# Liver metabolites across diet and NQO1 genotype in male mice

NQO1 is an NAD(P)H-dependent quinone reductase and a classic target of the stress-responsive transcription factor Nrf2. Adult male mice overexpressing rat NQO1 from a CMV promoter, and wild-type littermates, were fed a standard or a high-fat diet. Livers were collected after a 24-hour fast and 3 hours of refeeding and analysed by untargeted LC-MS.

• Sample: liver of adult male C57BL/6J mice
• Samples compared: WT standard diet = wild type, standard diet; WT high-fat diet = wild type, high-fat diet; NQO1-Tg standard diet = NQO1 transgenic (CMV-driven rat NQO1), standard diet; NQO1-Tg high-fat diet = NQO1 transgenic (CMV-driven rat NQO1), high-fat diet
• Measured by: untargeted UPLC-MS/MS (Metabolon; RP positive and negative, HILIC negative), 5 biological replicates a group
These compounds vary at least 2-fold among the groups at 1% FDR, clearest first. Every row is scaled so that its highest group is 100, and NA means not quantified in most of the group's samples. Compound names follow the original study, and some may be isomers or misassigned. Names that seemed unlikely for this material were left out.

compound	WT standard diet	WT high-fat diet	NQO1-Tg standard diet	NQO1-Tg high-fat diet
3-Hydroxydodecanoic acid	7	39	7	100
Lauric acid	4	63	4	100
DG 30:1	7	84	6	100
PC 14:0_16:0	16	94	15	100
PC 14:0_20:4	23	73	18	100
Trimethylamine N-oxide	83	7	100	8
DG 18:2_18:3	85	6	100	20
Cer 18:1;O2/14:0	21	100	17	88
Campesterol	100	22	74	24
PC 18:2_18:3	100	12	97	44
PG 16:0_18:2	100	22	63	27
DG 18:2_18:2	97	13	100	18
CAR 10:0;OH	14	55	16	100
PC 18:2_18:2	91	26	100	44
Dodecanedioic acid	31	68	20	100
Dihydroorotic acid	45	12	100	9
Sucrose	39	5	100	16
SM 18:1;O2/14:0 or SM 16:1;O2/16:0	32	90	30	100
DG 18:3_18:3	76	7	100	14
DG 16:1_20:4	98	9	100	28
Capric acid	31	74	26	100
PC 16:1_18:3	100	33	92	43
PC 16:1_18:2	100	36	91	45
Riboflavin	22	65	28	100
SPB 16:1;O2	42	93	38	100
DG 14:0_18:1 or DG 16:0_16:1	46	90	41	100
3-Hydroxy-3-methylglutaric acid	36	100	39	85
SM 36:0;O2	29	86	29	100
Pyruvic acid	30	100	36	86
Tauroursodeoxycholic acid	80	28	100	23
Propionylglycine	34	67	29	100
LPE 18:2	100	37	87	69
LPG 16:0	100	36	64	47
PC 16:0_16:1	45	80	48	100
Tauromuricholic acid	58	39	100	22
Homocitrulline	100	32	98	38
N-Acetyl-1-methylhistidine	70	36	100	55
PE 18:1_18:2	93	44	100	52
PE P-18:0/18:2	93	35	100	53
1-Methylnicotinamide	82	41	100	25
1-Ribosylimidazoleacetic acid	62	29	100	36
LPC 18:2	100	34	71	60
Glucuronic acid 1-phosphate	42	100	38	99
Orotic acid	77	29	100	31
Gluconic acid	59	84	35	100
1,5-Anhydroglucitol	89	49	100	52
4-Hydroxynonenal glutathione	32	100	61	78
DG 18:1_18:2	100	37	96	47
Valerylglycine	41	54	37	100
Murideoxycholic acid	98	38	100	46
FA 14:2	83	39	100	58
Acetylglycine	50	65	45	100
CAR 3:0;DC	53	100	48	98
gamma-Tocopherol or beta-Tocopherol	80	40	100	47
15-HETE	68	100	48	82
3-Hydroxysuberic acid	47	62	51	100
Pi-Methylimidazoleacetic acid	100	47	97	47
Pyridoxal 5'-phosphate	43	69	54	100
Ribulonic acid or Xylulonic acid or Lyxonic acid	83	64	44	100
N-Acetylglucosamine 6-phosphate	47	100	44	67
Imidazolelactic acid	78	57	100	49
Isovalerylglycine	48	100	58	96

Laurate- and myristate-containing species (lauric acid, DG 30:1, PC 14:0_16:0) peak on the high-fat diet in both genotypes. Campesterol and diacylglycerols with linoleate or linolenate peak on the standard diet, consistent with the plant-derived components of that diet. Dihydroorotic acid and sucrose are highest in transgenic mice on the standard diet.